== Stems versus bracts of Ephedra monosperma at the fourth developmental stage ==

At the last of four samplings, in late June, stems and cone bracts were collected from wild Ephedra monosperma in Qinghai, China. They were extracted in methanol and profiled by targeted LC-MS/MS. The green stems are where the plant's phenylalanine-derived ephedrine alkaloids are harvested.

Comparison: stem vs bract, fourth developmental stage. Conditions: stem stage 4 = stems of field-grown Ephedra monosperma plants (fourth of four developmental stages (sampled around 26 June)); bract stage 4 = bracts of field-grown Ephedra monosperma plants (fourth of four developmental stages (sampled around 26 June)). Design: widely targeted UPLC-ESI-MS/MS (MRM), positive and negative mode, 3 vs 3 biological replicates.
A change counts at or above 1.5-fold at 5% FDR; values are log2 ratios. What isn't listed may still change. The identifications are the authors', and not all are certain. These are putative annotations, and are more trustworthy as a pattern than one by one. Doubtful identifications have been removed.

Of 24 compounds tested, 5 were higher and 11 lower in “stem stage 4” than in “bract stage 4”.

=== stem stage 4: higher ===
Methylephedrine: +7.4, 3/3 agree, q=1e-09; Ephedrine: +5.4, 3/3 agree, q=3e-09; Zeatin: +2.1, 3/3 agree, q=0.0009; Feruloylputrescine: +1.4, 3/3 agree, q=0.002; Trigonelline: +0.6, 3/3 agree, q=0.001.

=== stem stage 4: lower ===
Tryptamine: -5.0, 3/3 agree, q=3e-08; Allantoin: -4.8, 3/3 agree, q=1e-07; Pipecolic acid: -2.4, 3/3 agree, q=5e-07; Cadaverine: -2.0, 3/3 agree, q=3e-07; Dihydrozeatin riboside: -1.8, 3/3 agree, q=2e-06; Phosphoethanolamine: -1.5, 3/3 agree, q=6e-06; Nicotianamine: -1.1, 3/3 agree, q=0.0002; cis-Zeatin riboside: -1.0, 3/3 agree, q=0.002; N-Acetylputrescine: -0.8, 3/3 agree, q=0.0009.

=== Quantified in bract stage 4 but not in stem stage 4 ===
p-Coumaroylputrescine: 3/3 replicates; Indole-3-acetic acid: 3/3 replicates.

Methylephedrine is over 100-fold higher in stems, and ephedrine is also strongly higher there. Bracts hold much more tryptamine and allantoin. Indole-3-acetic acid and p-coumaroylputrescine were not detected in stems.